**PC 36:3**

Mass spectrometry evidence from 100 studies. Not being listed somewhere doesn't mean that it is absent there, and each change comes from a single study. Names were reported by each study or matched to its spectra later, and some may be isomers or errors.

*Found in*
- blood plasma (Homo sapiens) [10 studies]
- blood serum (Homo sapiens) [9 studies]
- liver (Mus musculus) [5 studies]
- blood plasma (Mus musculus) [3 studies]
- heart (Mus musculus) [3 studies]
- root (Arabidopsis thaliana) [2 studies]
- shoot (Arabidopsis thaliana) [2 studies]
- blood plasma (Macaca mulatta with Plasmodium knowlesi) [2 studies]
- gastrocnemius muscle (Mus musculus) [2 studies]
- blood serum (Mus musculus) [2 studies]
- colon contents (Mus musculus) [2 studies]
- whole body (Anopheles coluzzii with Plasmodium falciparum) [1 study]
- embryo (Anopheles gambiae) [1 study]
- liver (Aquarana catesbeiana) [1 study]
- seed (Arabidopsis thaliana) [1 study]
- seedling (Arabidopsis thaliana) [1 study]
- wing (Bombyx mori) [1 study]
- BmN cells (Bombyx mori) [1 study]
- milk (Bos grunniens) [1 study]
- jejunal contents (Bos taurus) [1 study]
- milk (Bos taurus) [1 study]
- milk (Bubalus bubalis) [1 study]
- young adult (Caenorhabditis elegans) [1 study]
- adult (Caenorhabditis elegans) [1 study]
- milk (Camelus bactrianus) [1 study]
- lung (Canis lupus familiaris) [1 study]
- lung (Canis lupus familiaris with Toxocara canis) [1 study]
- milk (Capra hircus) [1 study]
- seed (Chenopodium album) [1 study]
- seed (Chenopodium formosanum) [1 study]
- seed (Chenopodium quinoa) [1 study]
- whole adult fly (Drosophila melanogaster) [1 study]
- milk (Equus asinus) [1 study]
- milk (Equus caballus) [1 study]
- blood plasma (Gadus morhua) [1 study]
- peripheral blood mononuclear cells (Homo sapiens) [1 study]
- foreskin fibroblasts (Homo sapiens) [1 study]
- Huh7 cells (Homo sapiens) [1 study]
- iPSC-derived neural cells (Homo sapiens) [1 study]
- skeletal muscle (Homo sapiens) [1 study]
- heart left ventricle (Homo sapiens) [1 study]
- neuroblastoma PDX-derived organoid cells (Homo sapiens) [1 study]
- colon (Homo sapiens) [1 study]
- urine (Homo sapiens) [1 study]
- tear fluid (Homo sapiens) [1 study]
- kidney (Homo sapiens) [1 study]
- breast milk (Homo sapiens) [1 study]
- colorectal cancer organoids (Homo sapiens) [1 study]
- HEK293 cells (Homo sapiens) [1 study]
- blood plasma (Homo sapiens with Plasmodium falciparum) [1 study]
- milk (Homo sapiens) [1 study]
- esophageal squamous cell carcinoma cells (Homo sapiens) [1 study]
- brain organoids (Homo sapiens) [1 study]
- OVCAR-8 cells (Homo sapiens) [1 study]
- 786-O cells (Homo sapiens) [1 study]
- corpus callosum (Homo sapiens) [1 study]
- monocyte-derived macrophages (Homo sapiens with Mycobacterium tuberculosis) [1 study]
- promastigotes (Leishmania donovani) [1 study]
- colon (Macaca fascicularis) [1 study]
- blood plasma (Macaca fascicularis with Plasmodium knowlesi) [1 study]
- bone marrow plasma (Macaca fascicularis with Plasmodium knowlesi) [1 study]
- blood plasma (Macaca mulatta with Plasmodium coatneyi) [1 study]
- bone marrow plasma (Macaca mulatta with Plasmodium knowlesi) [1 study]
- C2C12 cells (Mus musculus) [1 study]
- colon contents (Mus musculus with Toxoplasma gondii) [1 study]
- brain (Mus musculus) [1 study]
- inner ear (Mus musculus) [1 study]
- CD8-positive T cells (Mus musculus) [1 study]
- brown adipose tissue (Mus musculus) [1 study]
- cerebral cortex (Mus musculus) [1 study]
- colon contents (Mus musculus with Trichinella spiralis) [1 study]
- alveolar macrophages (Mus musculus) [1 study]
- ovary (Mytilus edulis) [1 study]
- testis (Mytilus edulis) [1 study]
- rumen fluid (Ovis aries) [1 study]
- skeletal muscle satellite cells (Ovis aries) [1 study]
- milk (Ovis aries) [1 study]
- blood plasma (Rattus norvegicus) [1 study]
- leaf (Solanum lycopersicum) [1 study]
- fruit pericarp (Solanum lycopersicum) [1 study]
- tuber (Solanum tuberosum) [1 study]
- blood serum (Sus scrofa) [1 study]
- milk (Sus scrofa) [1 study]
- bloodstream form (Trypanosoma brucei) [1 study]
- leaf (Zea mays) [1 study]
- rhizosphere soil (microbial community with Solanum lycopersicum) [1 study]
- rhizosphere soil (microbial community with Solanum lycopersicum with Ralstonia solanacearum) [1 study]
- ocean water column (microbial community) [1 study]

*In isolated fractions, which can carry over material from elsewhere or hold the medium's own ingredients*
- liver, microsomes (Gadus morhua) [1 study]
- blood plasma, very-low-density lipoproteins (Homo sapiens) [1 study]
- bone marrow, blood plasma (Macaca mulatta with Plasmodium knowlesi) [1 study]
- hepatocytes, lipid droplets (Mus musculus) [1 study]
- cultured cells, culture medium (Rhizopus microsporus) [1 study]
- SK-N-SH cells, virions (Tick-borne encephalitis virus with Homo sapiens) [1 study]

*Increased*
- acute Toxoplasma gondii ME49 infection (day 10) vs PBS-gavaged uninfected, in colonic contents of female C57BL/6J mice: 2.3× (n=6)
- 36-38 h vs 4-6 h after laying, dsGFP control embryos, in embryos laid by blood-fed Anopheles gambiae females: 2× (n=3)

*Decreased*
- acute COVID-19 (at hospital admission) vs healthy controls, in EDTA blood plasma of adults: 1.5× (n=28)
- 200 mM NaCl (24 h) vs no NaCl, wild type, in whole 11-day-old Arabidopsis thaliana seedlings grown on agar plates: 2× (n=5)

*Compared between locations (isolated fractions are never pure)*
- right-sided vs left-sided tubular adenocarcinoma, in Homo sapiens colon: 2.5× lower (n=10)